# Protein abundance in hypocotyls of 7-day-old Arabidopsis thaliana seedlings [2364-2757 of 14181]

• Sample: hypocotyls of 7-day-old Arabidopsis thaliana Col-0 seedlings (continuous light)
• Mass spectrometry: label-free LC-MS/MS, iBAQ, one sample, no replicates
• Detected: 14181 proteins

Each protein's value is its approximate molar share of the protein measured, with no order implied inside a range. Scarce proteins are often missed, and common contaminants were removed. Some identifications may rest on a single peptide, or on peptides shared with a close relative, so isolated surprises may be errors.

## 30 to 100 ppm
symbol,protein name
4CL2,4-coumarate--CoA ligase 2
AAE15,"Long-chain-fatty-acid--[acyl-carrier-protein] ligase AEE15, chloroplastic"
AAP3,Amino acid permease 3
AARE,Acylamino-acid-releasing enzyme
AATP2,"ADP,ATP carrier protein 2, chloroplastic"
ABA2,Xanthoxin dehydrogenase
ABCC14,ABC transporter C family member 14
ABCC2,ABC transporter C family member 2
ABCG11,ABC transporter G family member 11
ACD32.1,
AGD2,Probable aldo-keto reductase 2
AHA11,"ATPase 11, plasma membrane-type"
AHL,"3',5'-bisphosphate nucleotidase AHL"
AKHSDH2,"Bifunctional aspartokinase/homoserine dehydrogenase 2, chloroplastic"
AMI1,Amidase 1
ANN4,Annexin D4
AP2M,AP-2 complex subunit mu
APA2,Aspartic proteinase A2
APA3,Aspartic proteinase A3
APL3,"Glucose-1-phosphate adenylyltransferase large subunit 3, chloroplastic"
APR1,"5'-adenylylsulfate reductase 1, chloroplastic"
APUM24,Pumilio homolog 24
ARGAH2,"Arginase 2, chloroplastic/mitochondrial"
At1g06760,Histone H1.1
At1g07645,DSI-1VOC
At1g09490,NAD-dependent epimerase/dehydratase domain-containing protein
At1g09870,Multiple inositol polyphosphate phosphatase 1
At1g10510,Emb2004
At1g14650,Probable splicing factor 3A subunit 1
AT1G19140,
At1g27020,2-oxoadipate dioxygenase/decarboxylase
At1g27090,(thale cress) hypothetical protein
At1g28580,GDSL esterase/lipase At1g28580
At1g28660,GDSL esterase/lipase At1g28660
At1g28680,(thale cress) hypothetical protein
At1g29850,Uncharacterized protein
At1g31850,Probable methyltransferase PMT20
At1g33490,E3 ubiquitin-protein ligase
At1g35420,Carboxymethylenebutenolidase homolog
At1g43560,"Thioredoxin Y2, chloroplastic"
At1g44820,At1g44820
At1g59960,NADP-dependent oxidoreductase domain-containing protein
At1g61730,Probable transcription factor At1g61730
At1g64330,At1g64330
AT1G64370,
At1g64390,Endoglucanase 6
At1g66680,AR401
At1g67680,Signal recognition particle subunit SRP72
At1g70540,Uncharacterized protein At1g70540
At1g70820,"phosphoglucomutase (alpha-D-glucose-1,6-bisphosphate-dependent)"
At1g78040,Pollen Ole e 1 allergen and extensin family protein
At1g78490,CYP708A3
At1g79010,"NADH dehydrogenase [ubiquinone] iron-sulfur protein 8-A, mitochondrial"
At1g79990,Coatomer subunit beta'-1
At2g16940,At2g16940
At2g17695,UPF0548 protein At2g17695
At2g20280,Zinc finger CCCH domain-containing protein 21
At2g20930,AT2G20930 protein
At2g22400,Uncharacterized protein At2g22400
At2g25310,ER membrane protein complex subunit-like protein (DUF2012)
At2g25430,Putative clathrin assembly protein At2g25430
At2g25830,Probable transcriptional regulatory protein At2g25830
At2g26730,Probable inactive receptor kinase At2g26730
AT2G32090,
At2g37500,"Arginine biosynthesis bifunctional protein ArgJ, chloroplastic"
At2g45990,Ribosomal RNA small subunit methyltransferase G
AT2G47960,
At3g02740,Peptidase A1 domain-containing protein
At3g02900,Low-density receptor-like protein
At3g03150,(thale cress) hypothetical protein
At3g03776,Hydroxyproline-rich glycoprotein family protein
At3g03980,"NADPH-dependent aldehyde reductase-like protein, chloroplastic"
At3g04780,PITH domain-containing protein At3g04780
AT3G05000,
At3g06035,Uncharacterized GPI-anchored protein At3g06035
At3g07090,AT3G07090 protein
At3g07570,Cytochrome b561 and DOMON domain-containing protein At3g07570
AT3G07720,
AT3G11070,
At3g15280,(thale cress) hypothetical protein
At3g18280,(thale cress) hypothetical protein
At3g21140,Pyridoxamine 5'-phosphate oxidase family protein
At3g21400,"Dynein beta chain, ciliary protein"
At3g23620,Ribosome production factor 2 homolog
AT3G24200,
At3g25290,Cytochrome b561 and DOMON domain-containing protein At3g25290
At3g25700,Eukaryotic aspartyl protease family protein
At3g26770,Alcohol dehydrogenase-like protein
At3g27570,AT3g27570/MMJ24_12
At3g29185,Uncharacterized protein At3g29185
At3g43540,Initiation factor 4F subunit (DUF1350)
At3g44620,acid phosphatase
At3g47000,Glycosyl hydrolase family protein
At3g47560,Alpha/beta-Hydrolases superfamily protein
At3g51050,FG-GAP repeat-containing protein
At3g55140,Pectate lyase
At3g58450,(thale cress) hypothetical protein
At3g58660,(thale cress) hypothetical protein
At3g59020,Importin beta-like SAD2 homolog
AT3G59870,
At3g60440,Phosphoglycerate mutase family protein
At3g61200,Thioesterase domain-containing protein
AT3G61540,
At4g00090,AT4g00090/F6N15_8
At4g01700,Glycoside hydrolase family 19 catalytic domain-containing protein
At4g01897,At4g01897
At4g02340,soluble epoxide hydrolase
At4g06744,Uncharacterized protein At4g06744
At4g12340,AT4g12340/T4C9_180
AT4G14420,
At4g14930,(thale cress) hypothetical protein
At4g15770,At4g15770
At4g16800,"Probable enoyl-CoA hydratase 2, mitochondrial"
At4g21660,Spliceosome associated protein-like
At4g22485,Bifunctional inhibitor/lipid-transfer protein/seed storage 2S albumin superfamily protein
At4g23730,glucose-6-phosphate 1-epimerase
At4g28400,Probable protein phosphatase 2C 58
AT4G29260,
At4g29270,Acid phosphatase
At4g29700,Uncharacterized protein
At4g31140,"Glucan endo-1,3-beta-glucosidase 5"
At4g31790,Probable diphthine methyl ester synthase
At4g32940,Vacuolar-processing enzyme gamma-isozyme
At4g33640,Costars family protein At4g33640
At4g38225,Glycerol kinase
At4g38410,At4g38410
AT4G39960,
At5g04885,Uncharacterized protein At5g04885
AT5G05520,
AT5G08570,
At5g09620,Octicosapeptide/Phox/Bem1p family protein
At5g10460,At5g10460
At5g10770,Aspartyl protease family protein At5g10770
At5g11000,DUF868 family protein
AT5G11720,
At5g11900,Translation machinery-associated protein 22
At5g16590,Probable inactive receptor kinase At5g16590
At5g22580,Stress-response A/B barrel domain-containing protein At5g22580
At5g23830,MD-2-related lipid-recognition domain-containing protein
At5g23890,AT5G23890 protein
At5g27430,Signal peptidase complex subunit 3B
At5g35180,ENHANCED DISEASE RESISTANCE protein (DUF1336)
At5g44380,Berberine bridge enzyme-like 24
At5g45170,Haloacid dehalogenase-like hydrolase (HAD) superfamily protein
At5g46070,Uncharacterized protein At5g46070
At5g48960,"HAD-superfamily hydrolase, subfamily IG, 5'-nucleotidase"
At5g52070,Agenet domain-containing protein
At5g57460,AT5G57460 protein
At5g58800,Probable NAD(P)H dehydrogenase (quinone) FQR1-like 3
AT5G59613,
At5g59870,Probable histone H2A.7
At5g60460,Protein transport protein Sec61 subunit beta
At5g61240,Cf-5 disease resistance protein-like
At5g61970,Signal recognition particle subunit SRP68
At5g62340,(thale cress) hypothetical protein
At5g62930,GDSL esterase/lipase At5g62930
At5g64400,(thale cress) hypothetical protein
At5g67150,HXXXD-type acyl-transferase family protein
ATJ1,"Chaperone protein dnaJ 1, mitochondrial"
AVPL1,Pyrophosphate-energized membrane proton pump 2
AXS1,UDP-D-apiose/UDP-D-xylose synthase 1
B''GAMMA,Probable serine/threonine protein phosphatase 2A regulatory subunit B''gamma
BCAT5,"Branched-chain-amino-acid aminotransferase 5, chloroplastic"
BCE2,"Lipoamide acyltransferase component of branched-chain alpha-keto acid dehydrogenase complex, mitochondrial"
BETAA-AD,Beta-adaptin-like protein A
BOLA4,"Protein BOLA4, chloroplastic/mitochondrial"
BRO1,Vacuolar-sorting protein BRO1
BSK1,Serine/threonine-protein kinase BSK1
CAR10,Protein C2-DOMAIN ABA-RELATED 10
CB5-A,Cytochrome b5 isoform A
CHLG,"Chlorophyll synthase, chloroplastic"
CHLH,"Magnesium-chelatase subunit ChlH, chloroplastic"
CHY1,3-hydroxyisobutyryl-CoA hydrolase 1
CIA1,Protein CIA1
CIP1,COP1-interactive protein 1
CLC-A,Chloride channel protein CLC-a
CLPP3,"ATP-dependent Clp protease proteolytic subunit 3, chloroplastic"
CLPR1,"ATP-dependent Clp protease proteolytic subunit-related protein 1, chloroplastic"
CML20,Probable calcium-binding protein CML20
COV1,Protein CONTINUOUS VASCULAR RING 1
CPK11,Calcium-dependent protein kinase 11
CPK21,Calcium-dependent protein kinase 21
CRWN1,Protein CROWDED NUCLEI 1
CSN8,COP9 signalosome complex subunit 8
CSP1,Cold shock protein 1
CSY3,"Citrate synthase 3, peroxisomal"
CTL1,Chitinase-like protein 1
CuAOzeta,"Amine oxidase [copper-containing] zeta, peroxisomal"
CURT1C,"Protein CURVATURE THYLAKOID 1C, chloroplastic"
CXXS1,Thioredoxin-like protein CXXS1
CYP21-4,Peptidyl-prolyl cis-trans isomerase CYP21-4
CYP22,Peptidyl-prolyl cis-trans isomerase CYP22
CYP26-2,"Peptidyl-prolyl cis-trans isomerase CYP26-2, chloroplastic"
CYP51G1,Sterol 14-demethylase
CYP71B5,Cytochrome P450 71B5
CYP97A3,"Protein LUTEIN DEFICIENT 5, chloroplastic"
DEGP5,"Protease Do-like 5, chloroplastic"
DHDPS2,"4-hydroxy-tetrahydrodipicolinate synthase 2, chloroplastic"
DIR10,Dirigent protein 10
DRP3B,Dynamin-related protein 3B
DSK2A,Ubiquitin domain-containing protein DSK2a
ECT2,YTH domain-containing protein ECT2
EGY2,"Probable zinc metalloprotease EGY2, chloroplastic"
EMB2768,"Tyrosine--tRNA ligase, chloroplastic/mitochondrial"
EPSIN1,Clathrin interactor EPSIN 1
ERABP1,Auxin-binding protein 1
EXLB1,Expansin-like B1
FAD-OXR,Berberine bridge enzyme-like 22
FAHD1,"Oxaloacetate tautomerase FAHD1, mitochondrial"
FDC2,"Ferredoxin C 2, chloroplastic"
FER1,"Ferritin-1, chloroplastic"
FLA15,Fasciclin-like arabinogalactan protein 15
FMOGS-OX5,Flavin-containing monooxygenase FMO GS-OX5
FPGS1,Folylpolyglutamate synthase
FPS1,"Farnesyl pyrophosphate synthase 1, mitochondrial"
FSD2,"Superoxide dismutase [Fe] 2, chloroplastic"
FTSH4,"ATP-dependent zinc metalloprotease FTSH 4, mitochondrial"
FXG1,Alpha-L-fucosidase 3
G6PD1,"Glucose-6-phosphate 1-dehydrogenase 1, chloroplastic"
GAE6,UDP-glucuronate 4-epimerase 6
GASA1,Gibberellin-regulated protein 1
GASA7,Gibberellin-regulated protein 7
GDPD5,Glycerophosphodiester phosphodiesterase GDPD5
GER2,Putative GDP-L-fucose synthase 2
GGPPS1,"Heterodimeric geranylgeranyl pyrophosphate synthase large subunit 1, chloroplastic"
GHS1,
GLTP1,Glycolipid transfer protein 1
GLX2-4,"Probable hydroxyacylglutathione hydrolase 2, chloroplastic"
GPP2,(DL)-glycerol-3-phosphatase 2
GPT1,"Glucose-6-phosphate/phosphate translocator 1, chloroplastic"
GPX5,Probable glutathione peroxidase 5
GRH1,GRR1-like protein 1
GRP3,Glycine-rich protein 3
GRXC1,Glutaredoxin-C1
GRXS14,"Monothiol glutaredoxin-S14, chloroplastic"
GSTL2,"Glutathione S-transferase L2, chloroplastic"
GSTT1,Glutathione S-transferase T1
GYRA,"DNA gyrase subunit A, chloroplastic/mitochondrial"
HGL1,
HHT1,Omega-hydroxypalmitate O-feruloyl transferase
HIPL1,HIPL1 protein
HIPP25,Heavy metal-associated isoprenylated plant protein 25
HIPP26,Heavy metal-associated isoprenylated plant protein 26
HISN2,"Histidine biosynthesis bifunctional protein hisIE, chloroplastic"
HMGS,Hydroxymethylglutaryl-CoA synthase
HMT-2,Homocysteine S-methyltransferase 2
HO1,"Heme oxygenase 1, chloroplastic"
HON4,
HSP70-15,Heat shock 70 kDa protein 15
HSP70-2,Heat shock 70 kDa protein 2
IF3-4,"Translation initiation factor IF3-4, chloroplastic"
IPMS1,"2-isopropylmalate synthase 1, chloroplastic"
ITPK1,Inositol-tetrakisphosphate 1-kinase 1
KCS19,3-ketoacyl-CoA synthase 19
KEA2,"K(+) efflux antiporter 2, chloroplastic"
LA1,La protein 1
LAC3,Laccase-3
LGALDH,L-galactose dehydrogenase
LIR1,"Light-regulated protein 1, chloroplastic"
LPAT2,1-acyl-sn-glycerol-3-phosphate acyltransferase 2
LRR-RLK,Probable leucine-rich repeat receptor-like serine/threonine-protein kinase At3g14840
LSF1,"Phosphoglucan phosphatase LSF1, chloroplastic"
LSF2,"Phosphoglucan phosphatase LSF2, chloroplastic"
LTPG13,Non-specific lipid transfer protein GPI-anchored 13
LUP1,Lupeol synthase 1
MBF1B,Multiprotein-bridging factor 1b
MLP168,MLP-like protein 168
MLP329,MLP-like protein 329
MOCS2,Molybdopterin synthase catalytic subunit
MORF9,"Multiple organellar RNA editing factor 9, chloroplastic"
MOS11,Protein MODIFIER OF SNC1 11
MPK4,Mitogen-activated protein kinase 4
MSR2,Protein MANNAN SYNTHESIS-RELATED 2
MTK,Methylthioribose kinase
NADP-ME4,"NADP-dependent malic enzyme 4, chloroplastic"
NANA,"Aspartic proteinase NANA, chloroplast"
NAT6,Nucleobase-ascorbate transporter 6
NCA1,Protein NCA1
ND1,NADH-ubiquinone oxidoreductase chain 1
NDC1,"Alternative NAD(P)H-ubiquinone oxidoreductase C1, chloroplastic/mitochondrial"
ndhH,"NAD(P)H-quinone oxidoreductase subunit H, chloroplastic"
ndhS,"NAD(P)H-quinone oxidoreductase subunit S, chloroplastic"
NEET,CDGSH iron-sulfur domain-containing protein NEET
NHL3,NDR1/HIN1-like protein 3
NIA1,Nitrate reductase [NADH] 1
NIFU4,"NifU-like protein 4, mitochondrial"
NIT2,Nitrilase 2
OEP162,"Outer envelope pore protein 16-2, chloroplastic"
OEP64,"Outer envelope protein 64, chloroplastic"
OVA2,"Isoleucine--tRNA ligase, chloroplastic/mitochondrial"
OVA4,"Tryptophan--tRNA ligase, chloroplastic/mitochondrial"
OVA5,"Lysine--tRNA ligase, chloroplastic/mitochondrial"
PAE5,Pectin acetylesterase 5
PAHX,Phytanoyl-CoA dioxygenase
PANK2,Pantothenate kinase 2
PDF1,Protodermal factor 1
PDF1B,"Peptide deformylase 1B, chloroplastic/mitochondrial"
PDIL2-2,Protein disulfide-isomerase like 2-2
PDX12,Pyridoxal 5'-phosphate synthase-like subunit PDX1.2
PER16,Peroxidase 16
PER35,Peroxidase 35
PER49,Peroxidase 49
PER64,Peroxidase 64
PER7,Peroxidase 7
PEX4,Protein PEROXIN-4
PFK1,ATP-dependent 6-phosphofructokinase 1
PGIP2,Polygalacturonase inhibitor 2
PGR5,"Protein PROTON GRADIENT REGULATION 5, chloroplastic"
PGRL1B,"PGR5-like protein 1B, chloroplastic"
PHOS32,Universal stress protein PHOS32
PHT2-1,"Inorganic phosphate transporter 2-1, chloroplastic"
PIP1-5,Probable aquaporin PIP1-5
PIRL9,Plant intracellular Ras-group-related LRR protein 9
PME34,Probable pectinesterase/pectinesterase inhibitor 34
PPC3,Phosphoenolpyruvate carboxylase 3
PPC4-2,Probable protein phosphatase 2C 21
PRF3,Profilin-3
PRF5,Profilin-5
PRFB1,"Peptide chain release factor PrfB1, chloroplastic"
PRMT11,Protein arginine N-methyltransferase 1.1
PRMT14,Probable histone-arginine methyltransferase 1.4
PRP39-1,Pre-mRNA-processing factor 39-1
PRP8A,Pre-mRNA-processing-splicing factor 8A
PSP,"Phosphoserine phosphatase, chloroplastic"
PTAC5,"Protein disulfide isomerase pTAC5, chloroplastic"
PTEN2A,"Phosphatidylinositol 3,4,5-trisphosphate 3-phosphatase and protein-tyrosine-phosphatase PTEN2A"
PTI12,PTI1-like tyrosine-protein kinase 2
PYRB,"Aspartate carbamoyltransferase, chloroplastic"
QS,"Quinolinate synthase, chloroplastic"
QUA3,Probable pectin methyltransferase QUA3
RABA1E,Ras-related protein RABA1e
RBP47B',Polyadenylate-binding protein RBP47B'
RBSK,Ribokinase
RD19C,Probable cysteine protease RD19C
RE,"Protein RETICULATA, chloroplastic"
REC2,Protein REDUCED CHLOROPLAST COVERAGE 2
RIN1,RuvB-like protein 1
RNU1,U1 small nuclear ribonucleoprotein 70 kDa
RPA2A,Replication protein A 32 kDa subunit A
RPL7D,Large ribosomal subunit protein uL30w
RPP1C,Large ribosomal subunit protein P1y
SAC7,Phosphoinositide phosphatase SAC7
SAT5,Serine acetyltransferase 5
SBE2.1,"1,4-alpha-glucan-branching enzyme 2-1, chloroplastic/amyloplastic"
SC35,Serine/arginine-rich splicing factor SC35
SCL30A,Serine/arginine-rich SC35-like splicing factor SCL30A
SCPL42,Serine carboxypeptidase-like 42
SCPL45,Serine carboxypeptidase-like 45
SE,Serrate RNA effector molecule
SKL1,"Probable inactive shikimate kinase like 1, chloroplastic"
SMD1A,Small nuclear ribonucleoprotein SmD1a
SOQ1,"Protein SUPPRESSOR OF QUENCHING 1, chloroplastic"
SP1L2,Protein SPIRAL1-like 2
SPS1,Sucrose-phosphate synthase 1
SR1IP1,BTB/POZ domain-containing protein SR1IP1
SR34A,Serine/arginine-rich splicing factor SR34A
SRK2A,Serine/threonine-protein kinase SRK2A
SRPP,Protein SEED AND ROOT HAIR PROTECTIVE PROTEIN
STN7,"Serine/threonine-protein kinase STN7, chloroplastic"
STT3B,Dolichyl-diphosphooligosaccharide--protein glycosyltransferase subunit STT3B
SUS1,Sucrose synthase 1
SYNO,"Asparagine--tRNA ligase, chloroplastic/mitochondrial"
TED6,Protein TRACHEARY ELEMENT DIFFERENTIATION-RELATED 6
TED7,Protein TRACHEARY ELEMENT DIFFERENTIATION-RELATED 7
TIM13,Mitochondrial import inner membrane translocase subunit TIM13
TIP2-2,Probable aquaporin TIP2-2
TKL-2,"Transketolase-2, chloroplastic"
TL20.3,"Thylakoid lumenal protein TL20.3, chloroplastic"
TMN8,Transmembrane 9 superfamily member 8
TOC33,"Translocase of chloroplast 33, chloroplastic"
TOL1,TOM1-like protein 1
TOL9,TOM1-like protein 9
TOM20-2,Mitochondrial import receptor subunit TOM20-2
TPC1,Two pore calcium channel protein 1
TPLATE,Protein TPLATE
TPR3,
TPS5,"Alpha,alpha-trehalose-phosphate synthase [UDP-forming] 5"
TRN1,Transportin-1
U2A',U2 small nuclear ribonucleoprotein A'
U2AF35A,Splicing factor U2af small subunit A
U2AF65A,Splicing factor U2af large subunit A
UAH,Ureidoglycolate hydrolase
UBC27,Ubiquitin-conjugating enzyme E2 27
UBC3,Ubiquitin-conjugating enzyme E2 3
UBP1B,Oligouridylate-binding protein 1B
UGT71B1,UDP-glycosyltransferase 71B1
UGT78D2,Flavonol 3-O-glucosyltransferase
UPF1,Regulator of nonsense transcripts 1 homolog
USP,UDP-sugar pyrophosphorylase
VHA-G2,V-type proton ATPase subunit G2
VPS11,Vacuolar protein-sorting-associated protein 11 homolog
WHY1,"Single-stranded DNA-binding protein WHY1, chloroplastic"
WHY3,"Single-stranded DNA-binding protein WHY3, chloroplastic"
WLIM1,LIM domain-containing protein WLIM1